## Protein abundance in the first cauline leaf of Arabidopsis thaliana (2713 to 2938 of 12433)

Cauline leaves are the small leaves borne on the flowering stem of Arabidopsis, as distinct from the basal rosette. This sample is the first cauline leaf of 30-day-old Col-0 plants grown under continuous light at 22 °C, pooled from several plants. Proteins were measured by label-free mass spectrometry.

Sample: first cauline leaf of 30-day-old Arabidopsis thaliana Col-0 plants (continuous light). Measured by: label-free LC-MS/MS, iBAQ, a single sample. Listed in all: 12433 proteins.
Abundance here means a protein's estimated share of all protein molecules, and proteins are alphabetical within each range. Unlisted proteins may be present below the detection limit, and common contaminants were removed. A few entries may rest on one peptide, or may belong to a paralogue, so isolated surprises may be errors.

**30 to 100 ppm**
Probable acyl-activating enzyme 5, peroxisomal (AAE5)
Protein ACTIVITY OF BC1 COMPLEX KINASE 3, chloroplastic (ABC1K3)
ABC transporter B family member 25, mitochondrial (ABCB25)
ABC transporter F family member 1 (ABCF1)
ABC transporter F family member 3 (ABCF3)
ABC transporter G family member 7 (ABCG7)
Calcium-transporting ATPase 8, plasma membrane-type (ACA8)
ATP-citrate synthase alpha chain protein 1 (ACLA-1)
NADPH-dependent aldo-keto reductase, chloroplastic (AKR4C9)
Alanine aminotransferase 2, mitochondrial (ALAAT2)
Inner membrane protein ALBINO3, chloroplastic (ALB3)
Acyl-acyl carrier protein thioesterase ATL3, chloroplastic (ALT3)
Calcium-dependent mitochondrial ATP-magnesium/phosphate carrier protein 1 (APC1)
Anthranilate synthase alpha subunit 2, chloroplastic (ASA2)
Germin-like protein subfamily 2 member 2 (At1g02335)
Ubiquitin-like modifier-activating enzyme 5 (At1g05350)
AT1G07750 protein (At1g07750)
mRNA-decapping enzyme-like protein (At1g08370)
AT1G10300
Uncharacterized protein At1g12800 (At1g12800)
2-oxoglutarate-dependent dioxygenase-like protein (At1g15540)
Expressed protein (At1g23600)
Peptidyl-prolyl cis-trans isomerase (At1g26550)
At1g29530 (At1g29530)
(thale cress) hypothetical protein (At1g49740)
Trafficking protein particle complex subunit (At1g51160)
Signal peptidase complex catalytic subunit SEC11 (At1g52600)
RING-type E3 ubiquitin transferase (At1g52780)
Probable LRR receptor-like serine/threonine-protein kinase At1g53430 (At1g53430)
Glutamine-dependent NAD(+) synthetase (At1g55090)
Putative transferase At1g60990, chloroplastic (At1g60990)
Uncharacterized GPI-anchored protein At1g61900 (At1g61900)
Dimethylallyl, adenosine tRNA methylthiotransferase (At1g62780)
(thale cress) hypothetical protein (At1g78150)
At1g78915 (At1g78915)
MAPK kinase substrate protein At1g80180 (At1g80180)
At2g01870 (At2g01870)
Uncharacterized protein At2g07360 (At2g07360)
Expressed protein (At2g17972)
Uncharacterized protein (At2g23390)
Probable inactive receptor kinase At2g26730 (At2g26730)
At2g32500 (At2g32500)
Disease resistance family protein / LRR family protein (At2g34930)
Ribulose-phosphate 3-epimerase (At3g01850)
PITH domain-containing protein At3g04780 (At3g04780)
ER membrane protein complex subunit 2 (At3g04830)
At3g05625 (At3g05625)
Germin-like protein subfamily 1 member 7 (At3g05950)
Translation initiation factor eIF2B subunit beta (At3g07300)
(thale cress) hypothetical protein (At3g07640)
ARM repeat superfamily protein (At3g08943)
Heme-binding-like protein At3g10130, chloroplastic (At3g10130)
Probable inactive nicotinamidase At3g16190 (At3g16190)
Uncharacterized protein At3g19990 (At3g19990)
Probable histone H2A.2 (At3g20670)
Alpha-galactosidase (At3g26380)
Enoyl-[acyl-carrier-protein] reductase, mitochondrial (At3g45770)
Histidine--tRNA ligase, chloroplastic/mitochondrial (At3g46100)
Alpha/beta-Hydrolases superfamily protein (At3g47590)
Importin beta-like SAD2 homolog (At3g59020)
At4g02725 (At4g02725)
Uncharacterized protein At4g03200 (At4g03200)
Uncharacterized protein At4g13550 (At4g13550)
(thale cress) hypothetical protein (At4g14930)
Excitatory amino acid transporter (At4g20150)
PLAC8 family protein (At4g23470)
Uncharacterized protein AT4g24090 (At4g24090)
Pyridoxal phosphate homeostasis protein (At4g26860)
Dihydrolipoyllysine-residue succinyltransferase component of 2-oxoglutarate dehydrogenase complex 2, mitochondrial (At4g26910)
Glucan endo-1,3-beta-glucosidase 5 (At4g31140)
Probable diphthine methyl ester synthase (At4g31790)
Glucan endo-1,3-beta-glucosidase 7 (At4g34480)
At5g02050 (At5g02050)
Membrane magnesium transporter (At5g03345)
FAD synthase (At5g03430)
Uncharacterized aarF domain-containing protein kinase At5g05200, chloroplastic (At5g05200)
AT5G05520
Leucine-rich repeat (LRR) family protein (At5g07910)
ER membrane protein complex subunit 4 (At5g10780)
Leucine-rich repeat-containing N-terminal plant-type domain-containing protein (At5g12940)
GEM-like protein 5 (At5g13200)
Pentatricopeptide repeat (PPR) superfamily protein (At5g14350)
Late embryogenesis abundant protein At5g17165 (At5g17165)
Bulb-type lectin domain-containing protein (At5g18470)
(thale cress) hypothetical protein (At5g18970)
Translation initiation factor eIF2B subunit gamma (At5g19485)
DUF7733 domain-containing protein (At5g23920)
Signal peptidase complex subunit 3B (At5g27430)
Carboxypeptidase (At5g38060)
(thale cress) hypothetical protein (At5g39590)
Uncharacterized protein At5g46070 (At5g46070)
Pectin lyase-like superfamily protein (At5g49215)
AT5G57460 protein (At5g57460)
Trafficking protein particle complex subunit (At5g58030)
Glucan endo-1,3-beta-glucosidase 6 (At5g58090)
Cf-5 disease resistance protein-like (At5g61240)
Signal recognition particle subunit SRP68 (At5g61970)
Cell wall integrity/stress response component (At5g66090)
Probable pterin-4-alpha-carbinolamine dehydratase, chloroplastic (ATP1)
NADPH--cytochrome P450 reductase 2 (ATR2)
Defensin-like protein 195 (ATTI1)
Pyrophosphate-energized membrane proton pump 2 (AVPL1)
Protein AUXIN RESPONSE 4 (AXR4)
Probable glucan endo-1,3-beta-glucosidase BG3 (BG3)
Serine/threonine-protein phosphatase BSL2 (BSL2)
Protein CDI (CDI)
Cyclin-dependent kinase A-1 (CDKA-1)
Chloride channel protein CLC-a (CLC-A)
Clp protease adapter protein ClpF, chloroplastic (CLPF)
Coronatine-insensitive protein 1 (COI1)
Calcium-dependent protein kinase 5 (CPK5)
Protein CHLORORESPIRATORY REDUCTION 41, chloroplastic (CRR41)
COP9 signalosome complex subunit 3 (CSN3)
Protein CURVATURE THYLAKOID 1D, chloroplastic (CURT1D)
Peptidyl-prolyl cis-trans isomerase CYP19-2 (CYP19-2)
Cytochrome P450 72A11 (CYP72A11)
Cytochrome P450 81D1 (CYP81D1)
Strigolactone esterase D14 (D14)
D-2-hydroxyglutarate dehydrogenase, mitochondrial (D2HGDH)
DNA damage-binding protein 1a (DDB1A)
Diacylglycerol kinase 3 (DGK3)
Eukaryotic translation initiation factor isoform 4E (EIF(ISO)4E)
Eukaryotic translation initiation factor isoform 4G-1 (EIF(ISO)4G1)
Clathrin interactor EPSIN 1 (EPSIN1)
Protein EXORDIUM-like 3 (EXL3)
Fatty alcohol:caffeoyl-CoA acyltransferase (FACT)
Omega-6 fatty acid desaturase, chloroplastic (FAD6)
Mitochondrial fission 1 protein A (FIS1A)
Flowering locus K homology domain (FLK)
Clustered mitochondria protein (FMT)
Bifunctional protein FolD 1, mitochondrial (FOLD1)
ATP-dependent zinc metalloprotease FTSH 4, mitochondrial (FTSH4)
Gibberellin-regulated protein 14 (GASA14)
Guanine nucleotide-binding protein subunit beta (GB1)
14-3-3-like protein G-BOX factor 14 kappa (GRF8)
Glutathione S-transferase U18 (GSTU18)
Histone deacetylase HDT2 (HDT2)
Heavy metal-associated isoprenylated plant protein 39 (HIPP39)
Bifunctional phosphatase IMPL2, chloroplastic (HISN7)
Homocysteine S-methyltransferase 2 (HMT-2)
Heme oxygenase 1, chloroplastic (HO1)
HON5
Heat shock protein 90-1 (HSP90-1)
Protein HOTHEAD (HTH)
Immune-associated nucleotide-binding protein 9 (IAN9)
Translation initiation factor IF3-2, chloroplastic (IF3-2)
IAA-amino acid hydrolase ILR1-like 2 (ILL2)
Alkaline/neutral invertase E, chloroplastic (INVE)
2-isopropylmalate synthase 1, chloroplastic (IPMS1)
2-isopropylmalate synthase 2, chloroplastic (IPMS2)
Isoamylase 1, chloroplastic (ISA1)
3-methyl-2-oxobutanoate hydroxymethyltransferase 1, mitochondrial (KPHMT1)
Methionine aminopeptidase 1A (MAP1A)
Midasin (MDN1)
Molybdopterin synthase catalytic subunit (MOCS2)
MA3 DOMAIN-CONTAINING TRANSLATION REGULATORY FACTOR 1 (MRF1)
Peptide methionine sulfoxide reductase B5 (MSRB5)
5'-methylthioadenosine nucleosidase (MTN1)
Neutral ceramidase 2 (NCER2)
NDR1/HIN1-like protein 10 (NHL10)
Deaminated glutathione amidase, chloroplastic/cytosolic (NLP2)
Protein NRT1/ PTR FAMILY 2.10 (NPF2.10)
DNA-directed RNA polymerases II, IV and V subunit 3 (NRPB3)
Nuclear transport factor 2 (NTF2)
Nudix hydrolase 2 (NUDT2)
Nudix hydrolase 23, chloroplastic (NUDT23)
Nuclear pore complex protein NUP50A (NUP50A)
Outer envelope pore protein 21B, chloroplastic (OEP21B)
Organelle RRM domain-containing protein 6, chloroplastic (ORRM6)
OVARIAN TUMOR DOMAIN-containing deubiquitinating enzyme 2 (OTU2)
Prolyl 4-hydroxylase 5 (P4H5)
Proteasome subunit alpha type-5-B (PAE2)
Peptide deformylase 1A, chloroplastic/mitochondrial (PDF1A)
Protein disulfide isomerase-like 1-6 (PDIL1-6)
Peroxisomal membrane protein PEX14 (PEX14)
D-3-phosphoglycerate dehydrogenase 2, chloroplastic (PGDH2)
Polygalacturonase inhibitor 1 (PGIP1)
Protein-L-isoaspartate O-methyltransferase 1 (PIMT1)
Aquaporin PIP2-3 (PIP2-3)
Phospholipase D gamma 1 (PLDGAMMA1)
Phenolic glucoside malonyltransferase 2 (PMAT2)
16 kDa phloem protein 2 (PP16-2)
Serine/threonine protein phosphatase 2A 55 kDa regulatory subunit B alpha isoform (PP2AB1)
Proton pump-interactor 1 (PPI1)
Pre-mRNA-processing-splicing factor 8A (PRP8A)
Protein PHOTOSYSTEM I ASSEMBLY 2, chloroplastic (PSA2)
Phosphatidylinositol 3,4,5-trisphosphate 3-phosphatase and protein-tyrosine-phosphatase PTEN2A (PTEN2A)
Mitochondrial uncoupling protein 5 (PUMP5)
Pseudouridine-5'-phosphate glycosidase (PUMY)
Nicotinate-nucleotide pyrophosphorylase [carboxylating], chloroplastic (QPT)
Rapid alkalinization factor 23 (RALF23)
Probable cysteine protease RD21B (RD21B)
Ferredoxin--NADP reductase, root isozyme 2, chloroplastic (RFNR2)
RGG repeats nuclear RNA binding protein A (RGGA)
E3 ubiquitin-protein ligase RGLG4 (RGLG4)
DEAD-box ATP-dependent RNA helicase 8 (RH8)
Bifunctional riboflavin biosynthesis protein RIBA 1, chloroplastic (RIBA1)
Monofunctional riboflavin biosynthesis protein RIBA 3, chloroplastic (RIBA3)
Ribonuclease J (RNJ)
Large ribosomal subunit protein eL24y (RPL24B)
Large ribosomal subunit protein bL32c (rpl32)
Small ribosomal subunit protein uS8x (RPS15AD)
Small ribosomal subunit protein eS6z (RPS6A)
Subtilisin-like protease SBT1.1 (SBTI1.1)
Serine carboxypeptidase-like 25 (SCPL25)
Preprotein translocase subunit SECE1 (SECE1)
Protein SGT1 homolog A (SGT1A)
Probable inactive shikimate kinase like 1, chloroplastic (SKL1)
GCN5-related N-acetyltransferase 1, chloroplastic (SNAT2)
Cytosolic sulfotransferase 12 (SOT12)
Sucrose-phosphate synthase 4 (SPS4)
Protein SRC2 homolog (SRC2)
Serine/threonine-protein kinase SRK2G (SRK2G)
TBL38
TPR repeat-containing thioredoxin TDX (TDX)
Protein TRIGALACTOSYLDIACYLGLYCEROL 3, chloroplastic (TGD3)
Probable low-specificity L-threonine aldolase 2 (THA2)
Protein TIC 21, chloroplastic (TIC21)
UDP-glucose:glycoprotein glucosyltransferase (UGGT)
UDP-glycosyltransferase 79B3 (UGT79B3)
Urease (URE)
UDP-sugar pyrophosphorylase (USP)
Vesicle-associated membrane protein 714 (VAMP714)
Vesicle-associated membrane protein 727 (VAMP727)
Wall-associated receptor kinase 1 (WAK1)
Probable xyloglucan endotransglucosylase/hydrolase protein 32 (XTH32)